## Small molecules in fresh HepG2 culture medium (DMEM with fetal bovine serum) before conditioning, HILIC LC-MS

This is the culture medium used to grow the human liver cancer cell line HepG2, sampled at the moment cells were seeded, before they had time to alter it. The medium is DMEM with 10% fetal bovine serum, penicillin/streptomycin and non-essential amino acids. Only 1 µl of medium was extracted in acetonitrile and analysed by hydrophilic-interaction chromatography with positive-mode mass spectrometry, as a test of metabolomics on micro-scale samples.

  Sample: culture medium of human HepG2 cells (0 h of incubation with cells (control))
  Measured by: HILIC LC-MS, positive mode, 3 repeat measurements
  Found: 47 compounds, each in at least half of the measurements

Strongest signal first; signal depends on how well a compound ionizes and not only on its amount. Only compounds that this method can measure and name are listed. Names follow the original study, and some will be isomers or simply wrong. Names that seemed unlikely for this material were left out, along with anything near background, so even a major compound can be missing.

| Rank | Name |
| --- | --- |
| 1 | Choline |
| 2 | Phenylalanine |
| 3 | Leucine |
| 4 | Pyridoxine |
| 5 | Betaine |
| 6 | Tyrosine |
| 7 | Isoleucine |
| 8 | Nicotinamide |
| 9 | Valine |
| 10 | Hypoxanthine |
| 11 | Proline |
| 12 | Penicillin G |
| 13 | Pantothenic acid |
| 14 | Methionine |
| 15 | Tryptophan |
| 16 | Creatine |
| 17 | Glutamine |
| 18 | CAR 2:0 |
| 19 | Pyroglutamic acid |
| 20 | Thiamine |
| 21 | CAR 3:0 |
| 22 | Carnitine |
| 23 | CAR 4:0 |
| 24 | Methionine sulfoxide |
| 25 | Threonine |
| 26 | CAR 5:0 |
| 27 | Xanthine |
| 28 | Riboflavin |
| 29 | Indole-3-acetic acid |
| 30 | Taurine |
| 31 | 4-Hydroxyproline |
| 32 | CAR 6:0 |
| 33 | Cytosine |
| 34 | Kynurenine |
| 35 | Methylhistidine |
| 36 | Sarcosine |
| 37 | Trimethylamine N-oxide |
| 38 | 4-Acetamidobutanoic acid |
| 39 | Methylguanosine |
| 40 | Cytidine |
| 41 | Xanthosine |
| 42 | Hippuric acid |
| 43 | Pseudouridine |
| 44 | Dimethylarginine |
| 45 | N2,N2-Dimethylguanosine |
| 46 | 1-Methyladenosine |
| 47 | 7-Methylguanine |

The most intense signals are mostly defined DMEM ingredients: choline, essential amino acids, and B vitamins such as pyridoxine, nicotinamide, pantothenic acid, thiamine and riboflavin. Penicillin G comes from the antibiotic supplement. Betaine, the short-chain acylcarnitines and minor compounds such as hippuric acid most likely come from the fetal bovine serum.